**Metabolites detected in human T47D breast cancer cells by HILIC positive-mode LC-MS**

Methanol extracts were prepared from T47D human breast cancer cells in three forms: parental, made resistant to the PI3Kα inhibitor alpelisib, or lacking the autophagy gene ATG7. Each was either untreated or exposed to the complex I inhibitor metformin for 2 or 5 days. The compounds named here were reported for the whole set of samples together.

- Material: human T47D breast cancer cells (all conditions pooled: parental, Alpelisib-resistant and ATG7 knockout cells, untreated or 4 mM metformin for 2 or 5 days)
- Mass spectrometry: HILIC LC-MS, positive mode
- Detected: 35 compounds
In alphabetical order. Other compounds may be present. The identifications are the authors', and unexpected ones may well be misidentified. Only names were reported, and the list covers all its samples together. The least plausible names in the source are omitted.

- 2-Methylbutyrylcarnitine
- 5'-Methylthioadenosine
- Adenine
- Adenosine
- Ala-Pro
- CAR 10:0
- CAR 12:0
- CAR 14:0
- CAR 16:0
- CAR 16:1
- CAR 18:1
- CAR 2:0
- CAR 3:0
- CAR 4:0
- CAR 6:0
- CAR 8:0
- Cer 18:1;O2/16:0
- Choline
- Creatinine
- Hypoxanthine
- Leucine
- LPC 14:0
- LPC 16:0
- LPC 18:2
- LPE 16:0
- LPE 16:1
- LPE 18:0
- LPE 18:1
- N-Acetylputrescine
- Nicotinamide
- PC 16:0_18:2
- Pyridoxal
- SM 34:1;O2
- Sphingosine
- Thiamine

A nearly complete acylcarnitine series stands out, running from acetylcarnitine (CAR 2:0) through medium chains to CAR 16:0, 16:1 and 18:1; these are the forms in which fatty acids are shuttled into mitochondria. Lysophosphatidylcholines and lysophosphatidylethanolamines are well represented. Adenine, adenosine, hypoxanthine and 5'-methylthioadenosine, a by-product of polyamine synthesis, were also detected.